Polar metabolites detected by GC-MS in mangosteen (Garcinia mangostana) fruit flesh across ripening stages

The white edible flesh of mangosteen fruit (cultivar Raya, grown in Bogor, Indonesia) was sampled at seven ripening stages, numbered 0 to 6 and defined by peel colour, from green-white to dark purple. Polar metabolites were extracted with methanol, chloroform and water, chemically derivatized (silylated) and analysed by gas chromatography–mass spectrometry. Compounds were matched to library spectra and retention indices, so identities are tentative rather than confirmed with standards.

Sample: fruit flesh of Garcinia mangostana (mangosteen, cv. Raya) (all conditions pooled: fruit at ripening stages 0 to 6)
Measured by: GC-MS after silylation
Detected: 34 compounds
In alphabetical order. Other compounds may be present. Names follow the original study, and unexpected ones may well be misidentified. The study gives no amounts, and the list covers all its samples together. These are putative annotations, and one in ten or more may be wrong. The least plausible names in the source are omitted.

Alanine
Arabinose
Aspartic acid
Citric acid
GABA
Galactose
Galacturonic acid
Glucose
Glutamic acid
Glutamine
Glyceric acid
Glycine
Inositol
Isoleucine
Lactic acid
Leucine
Malic acid
Mannose
Oxalic acid
Palmitic acid
Phenylalanine
Phosphate
Proline
Putrescine
Pyroglutamic acid
Quinic acid
Rhamnose
Serine
Shikimic acid
Succinic acid
Sucrose
Threonine
Valine
Xylose

The detected compounds are mainly central metabolites: sugars (sucrose, glucose, mannose, galactose), organic acids of the citric acid cycle (citric, malic, succinic acid) and common amino acids. Several sugars that make up cell-wall pectin and hemicellulose are also present, including galacturonic acid, arabinose, rhamnose and xylose, as are quinic and shikimic acid, which belong to the route that leads to aromatic compounds. No amounts are given, so the list says only what was detected, not how much.